## Lipids of sedentary mouse heart muscle (C57BL/6J), positive-ion reverse-phase LC-MS

Hearts of sedentary C57BL/6J mice, the unexercised controls of a swimming study, were analysed by reverse-phase LC-MS lipidomics in positive ion mode. Positive mode detects choline-containing lipids (PC, LPC, SM) and neutral lipids such as triglycerides and diglycerides particularly well. Internal standards were added before extraction.

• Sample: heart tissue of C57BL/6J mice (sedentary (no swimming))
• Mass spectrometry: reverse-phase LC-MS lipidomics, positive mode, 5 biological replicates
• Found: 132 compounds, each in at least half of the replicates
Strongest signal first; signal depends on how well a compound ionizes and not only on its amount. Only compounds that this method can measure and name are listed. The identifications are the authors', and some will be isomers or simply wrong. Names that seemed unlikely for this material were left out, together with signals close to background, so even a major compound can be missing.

PC 16:0_22:6; PC 18:0_22:6; PC 16:0_18:2; PC 16:0_18:1; PC 36:4; PC 38:4; PC 16:0_16:0; PE 40:6; PC 38:5; PC 36:2; LPC 16:0; PC 36:1; PE P-16:0_22:6; PE 38:6; PC 40:5; LPC 18:0; PC O-38:6; PC 40:7; SM 18:1;O2/16:0; TG 18:1_18:2_18:2; TG 18:1_18:1_18:2; TG 16:0_18:1_18:2.
SM 38:1;O2; LPC 18:2; PC 34:0; PE P-18:1_22:6; SM 40:1;2O; TG 16:1_18:1_18:2; TG 18:2_18:2_18:2; TG 18:0_18:1_18:2; TG 16:0_18:0_18:2; TG 16:0_16:1_18:1; PC 38:3; SM 36:1;O2; DG 18:2_18:2; PC 32:1; PS 40:6; PC 34:3; DG 18:1_18:2; PE 38:5; LPC 18:1; SM 18:1;O2/24:1; PE 40:5; TG 16:0_16:0_18:1.
LPC 20:4; PE 18:0_18:2; PC O-34:1; PI 38:4; PC O-32:0; PE 18:2_18:2; SM 38:2;O2; DG 16:0_18:2; PE P-18:0_20:4; LPE 18:0; PC O-38:5; PC O-36:4; TG 16:0_16:1_18:2; PE P-16:0_20:4; PE P-16:0_22:5; TG 16:0_18:1_20:1; PC 38:2; TG 18:1_18:2_22:6; TG 16:0_18:2_22:5; SM 41:1;2O; TG 14:0_16:0_18:1; PC 36:5.
Cer 18:1;O2/20:0; Cer 18:1;O2/22:0; TG 16:0_18:1_22:5; TG 14:0_16:0_18:2; PE 16:0_18:2; PE 18:0_18:1; TG 16:0_16:1_20:4; TG 16:0_18:0_18:1; PE 18:1_18:2; SM 42:1;2O; PC O-34:2; Cer 18:1;O2/18:0; TG 16:0_18:2_22:6; PE P-18:0_18:2; PE P-16:0_18:2; PS 38:4; PC 32:2; PC O-38:4; DG 18:2_22:6; DG 18:1_18:1; LPE 16:0; LPC 16:1.
TG 18:2_18:2_18:3; PC 36:0; PE P-18:0_22:5; TG 18:2_18:2_22:6; PE P-16:0_18:1; TG 16:0_16:0_16:0; Cer 18:1;O2/16:0; Cer 18:1;O2/24:1; DG 18:2_20:4; PI 36:2; PI 40:6; PE P-18:1_18:2; DG 18:1_22:6; PE 18:0_22:4; DG 18:1_20:4; PC O-36:5; TG 14:0_16:1_18:2; TG 14:0_16:0_16:0; DG 16:0_18:1; Cer 18:1;O2/24:0; PE 38:3; CAR 18:0.
TG 14:0_16:0_16:1; PC O-32:1; PI 38:3; TG 16:0_16:0_18:0; PE P-18:0_18:1; PE 16:0_18:0; PI 38:5; CAR 18:2; ST 27:1;O; Cer 18:0;O2/16:0; LPC 20:3; SPB 18:1;O2; DG 18:0_18:1; LPC 14:0; CAR 16:1; PI 38:6; PE 44:12; SPB 18:0;O2; SM 18:1;O2/14:0; TG 16:0_18:0_18:0; DG 16:0_16:0; DG 18:0_18:0.

Phosphatidylcholines dominate, especially those with 22:6 chains, followed by PE (notably PE 40:6), lysophosphatidylcholines, sphingomyelins and plasmalogen PE. Triglycerides rich in oleate and linoleate are also prominent. Some of these may come from epicardial fat or blood retained in the tissue as well as from cardiomyocyte lipid droplets.